Metabolites in serum from patients with traumatic intracerebral hemorrhage (negative-ion LC-MS)

Fasting serum was collected from adults with traumatic intracerebral hemorrhage, which is bleeding within the brain after a head injury, confirmed by clinical and imaging assessment. Metabolites were extracted by protein precipitation and profiled by untargeted reversed-phase LC-MS/MS in negative ion mode.

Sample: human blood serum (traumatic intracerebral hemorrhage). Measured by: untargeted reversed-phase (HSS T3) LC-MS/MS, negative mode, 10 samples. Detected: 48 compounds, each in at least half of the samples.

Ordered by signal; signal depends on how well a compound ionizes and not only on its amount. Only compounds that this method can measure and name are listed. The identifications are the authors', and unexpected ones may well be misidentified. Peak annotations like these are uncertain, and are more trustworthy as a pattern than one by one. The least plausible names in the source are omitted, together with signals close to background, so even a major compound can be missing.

Tryptophan; LPE 16:0; FA 18:2; FA 18:1; Cortisol; Citric acid; Ketoleucine; LPE 18:1.
2-Hydroxy-2-methylbutyric acid; Indoxyl sulfate; Phenylacetylglutamine; Glycocholic acid; gamma-Linolenic acid; LPE 18:0; Tyrosine; FA 16:1.
Lauric acid; 9-Decenoic acid; Indolelactic acid; Pyroglutamic acid; Salicylic acid; Hydroxyphenyllactic acid; Erythrose; Glycolithocholic acid.
Tetradecanedioic acid; Taurocholic acid; Glu-Leu; gamma-CEHC; Ursocholic acid; Phenyllactic acid; 7-Ketolithocholic acid; Xanthine.
Cholic acid; Indole-3-propionic acid; Taurochenodeoxycholic acid; Hyodeoxycholic acid; N2,N2-Dimethylguanosine; 2-Oxoglutaric acid; Succinyladenosine; Dodecanedioic acid.
Fructose; Chenodeoxycholic acid; Hypoxanthine; Deoxycholic acid; Hippuric acid; Sorbitol: found in 8 of 10; Tauroursodeoxycholic acid; 4-Pyridoxic acid.

Free fatty acids, lysophosphatidylethanolamines, organic acids and a broad set of conjugated and unconjugated bile acids are prominent, as expected for serum analysed in negative mode. Salicylic acid is a metabolite of aspirin and may reflect medication, and indoxyl sulfate and phenylacetylglutamine are products of gut microbial metabolism.